**Uterine metabolite levels in Jining Gray goats from birth to six months of age**

Uterine tissue was collected from female Jining Gray goats at four ages: a few days after birth, and at two, four and six months. This breed reaches puberty at about two months and sexual maturity at three to four months, so the series spans the transition to reproductive competence. Over the same period the kids move from suckling to solid feed and develop a functioning rumen and gut microbiota. Tissue extracts were profiled by reverse-phase liquid chromatography–mass spectrometry in positive-ion mode.

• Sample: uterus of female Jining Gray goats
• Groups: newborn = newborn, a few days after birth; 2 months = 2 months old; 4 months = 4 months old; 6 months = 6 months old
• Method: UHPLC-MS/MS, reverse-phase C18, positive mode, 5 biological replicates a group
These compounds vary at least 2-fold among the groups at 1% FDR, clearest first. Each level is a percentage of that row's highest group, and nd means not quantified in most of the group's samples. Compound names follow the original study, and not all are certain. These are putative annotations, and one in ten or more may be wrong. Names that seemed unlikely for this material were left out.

• Phenylacetylglycine [newborn = 1, 2 months = 100, 4 months = 46, 6 months = 87]
• Indole-3-acetic acid [newborn = 2, 2 months = 100, 4 months = 21, 6 months = 24]
• Hippuric acid [newborn = 5, 2 months = 100, 4 months = 85, 6 months = 26]
• CAR 10:0 [newborn = 100, 2 months = 35, 4 months = 11, 6 months = 16]
• Indolelactic acid [newborn = 100, 2 months = 24, 4 months = 24, 6 months = 12]
• Cysteine [newborn = 100, 2 months = 35, 4 months = 29, 6 months = 29]

Phenylacetylglycine, hippuric acid and indole-3-acetic acid are barely detected in newborns and peak at two months. These compounds are largely products of gut microbes and plant-derived feed that reach the uterus through the blood, so they likely track the change from milk to solid diet rather than uterine development itself. Decanoylcarnitine and indolelactic acid are highest in newborns, which fits a suckling diet: goat milk is rich in capric acid, and indolelactic acid is made by milk-associated gut bacteria.